== Urinary metabolites in rats after 2 weeks of cigarette smoke exposure versus unexposed controls, HILIC negative ion mode ==

Sprague-Dawley rats were placed in a chamber with the smoke of 15 cigarettes for 45 minutes daily as a model of developing chronic obstructive pulmonary disease, and their urine was compared with that of unexposed rats at the same time point. Anionic polar metabolites were profiled by untargeted hydrophilic-interaction LC-MS in negative ion mode.

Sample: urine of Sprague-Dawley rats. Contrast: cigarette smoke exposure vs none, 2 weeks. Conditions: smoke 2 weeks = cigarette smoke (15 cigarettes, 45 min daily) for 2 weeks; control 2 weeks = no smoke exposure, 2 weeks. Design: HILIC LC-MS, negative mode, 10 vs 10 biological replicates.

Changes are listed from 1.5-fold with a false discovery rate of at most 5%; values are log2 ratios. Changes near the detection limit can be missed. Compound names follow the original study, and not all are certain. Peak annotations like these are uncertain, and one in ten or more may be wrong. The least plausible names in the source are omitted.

Of 121 compounds tested, 3 were higher and 6 lower in “smoke 2 weeks” than in “control 2 weeks”.

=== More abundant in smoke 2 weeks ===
name	log2 ratio
2-Hydroxyglutaric acid	+2.7
3-Hydroxy-3-methylglutaric acid	+1.8
Aspartic acid	+1.1

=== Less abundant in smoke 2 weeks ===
name	log2 ratio
Biotin	-1.7
Gentisic acid	-1.1
Glucose	-0.9
N-Acetyltyrosine	-0.9
N-Acetylleucine	-0.7
N-Acetylhistamine	-0.6

The largest increases are in 2-hydroxyglutaric acid and 3-hydroxy-3-methylglutaric acid, while biotin, glucose and the N-acetylated amino acids N-acetyltyrosine and N-acetylleucine fall. Nicotine and its metabolites are basic compounds and are not captured in this ion mode, so the direct exposure markers do not appear here.